Title: 9,12,13-Trihydroxy-10,15-octadecadienoic acid

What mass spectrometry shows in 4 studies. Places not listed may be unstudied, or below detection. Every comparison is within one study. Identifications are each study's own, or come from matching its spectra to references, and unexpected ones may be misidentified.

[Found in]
leaf (Medicago sativa) — 1 study
leaf (Nicotiana tabacum) — 1 study
fruit (Solanum lycopersicum) — 1 study
wine (Vitis vinifera) — 1 study